# Faecal metabolites of Holstein dairy cows at calving without chromium supplementation (LC-MS, negative ion mode)

Holstein cows in late pregnancy were fed a standard pre-partum diet with no chromium propionate for about three weeks before calving. Faeces were taken from the rectum on the day of calving and analysed by untargeted liquid chromatography–mass spectrometry. Chromium propionate is a feed source of trivalent chromium, given to transition cows to support insulin action around calving. These unsupplemented animals are the baseline for that comparison.

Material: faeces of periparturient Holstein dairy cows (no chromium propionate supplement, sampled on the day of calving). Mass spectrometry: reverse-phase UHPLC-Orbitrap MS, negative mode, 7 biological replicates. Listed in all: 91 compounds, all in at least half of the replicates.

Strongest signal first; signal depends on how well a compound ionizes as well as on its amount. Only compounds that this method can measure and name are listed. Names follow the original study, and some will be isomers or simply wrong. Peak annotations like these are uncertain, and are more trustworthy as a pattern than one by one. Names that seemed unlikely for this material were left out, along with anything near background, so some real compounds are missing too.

rank	molecule
1	Deoxycholic acid
2	2'-Deoxyinosine
3	Hypoxanthine
4	Dodecanedioic acid
5	Guanosine
6	Uridine
7	Arachidonic acid
8	9,10-DiHOME
9	Ketoleucine
10	Arachidic acid
11	Cholic acid
12	Deoxyuridine
13	Thymidine
14	3-Oxocholic acid
15	Lithocholic acid
16	Malic acid
17	4-Pyridoxic acid
18	Stercobilin
19	Adenosine
20	Glycocholic acid
21	Kynurenic acid
22	LPG 16:0
23	Xanthosine
24	Glycodeoxycholic acid
25	Adipic acid
26	3-Methyl-2-oxobutanoic acid
27	Pseudouridine
28	Citrulline
29	LPE 18:2
30	4-Hydroxybenzoic acid
31	Methionine
32	12,13-DiHOME
33	Ribose
34	N-Acetylglutamic acid
35	AMP
36	Aspartic acid
37	UMP
38	3-Hydroxy-3-methylglutaric acid
39	Mannose
40	Tryptophan
41	Uric acid
42	13-HOTrE
43	LPE 18:0
44	Isoleucine
45	N-Acetylglucosamine
46	Dihomo-gamma-linolenic acid
47	N-Glycolylneuraminic acid
48	N-Acetylneuraminic acid
49	LPC 16:0
50	4-Hydroxyphenyllactic acid
51	2-Hydroxyglutaric acid
52	Pentadecanoic acid
53	Quinic acid
54	Abscisic acid
55	LPC 18:1
56	GMP
57	13-HODE
58	Glyceric acid
59	FA 20:2
60	Syringic acid
61	LPC 18:2
62	LPC 18:0
63	Biotin
64	LPE 18:1
65	CMP
66	FA 20:1
67	2-Hydroxy-3-methylbutyric acid
68	Citramalic acid
69	4-Acetamidobutanoic acid
70	Hexadecanedioic acid
71	Citric acid
72	LPE 16:1
73	Fumaric acid
74	Phenylacetylglutamine
75	Ala-Leu
76	2-Oxoglutaric acid
77	Taurine
78	Muramic acid
79	Genistein
80	2-Hydroxycaproic acid
81	3-Hydroxybutyric acid
82	Indolelactic acid
83	2-Hydroxybutyric acid
84	Lauric acid
85	Orotic acid
86	Allantoin
87	Indoxyl sulfate
88	Malonic acid
89	MGDG 16:0_18:3
90	LPI 18:3
91	PC 18:2_18:2

Deoxycholic acid, a secondary bile acid that gut bacteria make from cholic acid, heads the list. Lithocholic acid and 3-oxocholic acid, also products of microbial bile acid metabolism, appear with it. So do stercobilin, which bacteria form from bilirubin, and feed-derived plant compounds such as quinic, syringic and abscisic acids. Intensities in untargeted data also depend on how well each compound ionizes, so the ranks are not a direct measure of concentration.